== Metabolites annotated in human plasma from Parkinson's disease patients and healthy controls by positive-mode LC-MS ==

Fasting plasma from people with Parkinson's disease and from healthy controls was analysed by untargeted reverse-phase liquid chromatography–mass spectrometry in positive ion mode. Annotations came from database matching and cover both groups together. Caffeine is broken down in the liver, mainly by CYP1A2, into paraxanthine, theophylline and other methylxanthines such as 7-methylxanthine.

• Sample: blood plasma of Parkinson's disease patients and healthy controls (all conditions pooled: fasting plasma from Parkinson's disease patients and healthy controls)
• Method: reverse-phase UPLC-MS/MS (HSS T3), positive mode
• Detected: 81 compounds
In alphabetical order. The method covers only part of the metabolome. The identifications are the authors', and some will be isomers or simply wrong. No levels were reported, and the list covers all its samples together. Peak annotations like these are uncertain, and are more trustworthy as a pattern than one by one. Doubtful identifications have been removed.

• 1,5-Anhydroglucitol
• 3-Carboxy-4-methyl-5-pentyl-2-furanpropanoic acid
• 3-Methylhistidine
• 7-Methylxanthine
• Alanine
• Arginine
• Betaine
• Biliverdin
• Caffeine
• CAR 10:0
• CAR 10:1
• CAR 12:0
• CAR 12:1
• CAR 14:0
• CAR 16:0
• CAR 16:1
• CAR 18:0
• CAR 18:1
• CAR 18:2
• CAR 2:0
• CAR 3:0
• CAR 4:0
• CAR 4:0;OH
• CAR 5:0
• CAR 6:0
• CAR 8:0
• Carnitine
• Cer 18:1;O2/22:0
• Cer 18:1;O2/24:1
• Cholic acid
• Choline
• Citrulline
• Cortisol
• Creatine
• Creatinine
• Deoxycarnitine
• gamma-Glu-Ser
• gamma-Glu-Val
• Glucose
• Glycine
• Glycocholic acid
• Glycodeoxycholic acid
• Glycoursodeoxycholic acid
• Hippuric acid
• Histidine
• Hypoxanthine
• Indole-3-acetic acid
• Indole-3-propionic acid
• Indolelactic acid
• Kynurenic acid
• Kynurenine
• LPC 16:1
• LPC 18:1
• LPE 16:0
• LPE 18:1
• LPE 18:2
• LPE 20:4
• N-Acetyllysine
• N1-Methyl-2-pyridone-5-carboxamide
• N1-Methyl-4-pyridone-3-carboxamide
• N6,N6,N6-Trimethyllysine
• Ornithine
• Paraxanthine
• PC 16:0_18:2
• PE 16:0_18:2
• Phe-Phe
• Phosphate
• Picolinic acid
• Pipecolic acid
• Pro-Ile
• Proline
• Retinol
• S1P
• SM 16:1;O2/20:0
• SM 18:1;O2/24:0
• SPB 16:0;O2
• Spermidine
• Theophylline
• Trimethylamine N-oxide
• Uracil
• Uric acid

Caffeine was detected together with paraxanthine, theophylline and 7-methylxanthine, which reflects dietary coffee and tea intake. A near-complete series of acylcarnitines from short to long chains sits alongside free carnitine, with amino acids, tryptophan–kynurenine pathway products and nicotinamide end products (the pyridone carboxamides) also represented.